Title: Annotated phenolic metabolites in dried leaves of Chresta hatschbachii

The material is a hexane-defatted, aqueous-ethanol extract of air-dried leaves from Chresta hatschbachii, a Vernonieae species of the daisy family. It was analysed by UHPLC-Orbitrap mass spectrometry during a search for inhibitors of the pyrimidine-synthesis enzyme dihydroorotate dehydrogenase of Leishmania major. Compound names are tentative annotations based on retention time, accurate mass and fragmentation.

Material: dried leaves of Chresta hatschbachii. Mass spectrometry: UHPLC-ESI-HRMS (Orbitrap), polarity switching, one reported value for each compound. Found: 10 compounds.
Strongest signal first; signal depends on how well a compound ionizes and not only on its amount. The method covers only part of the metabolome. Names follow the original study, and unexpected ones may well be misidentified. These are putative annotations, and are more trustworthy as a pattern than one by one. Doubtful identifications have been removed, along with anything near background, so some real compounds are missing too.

1. Genkwanin
2. Rhamnocitrin
3. Apigenin
4. Luteolin
5. Kaempferol
6. Astragalin
7. Hispidulin
8. Quercitrin
9. Hesperetin
10. Apigenin 7-glucoside

Genkwanin leads the annotated compounds, with rhamnocitrin and apigenin next. The profile is mostly flavone and flavonol aglycones, with weaker signals from glycosides such as astragalin and quercitrin.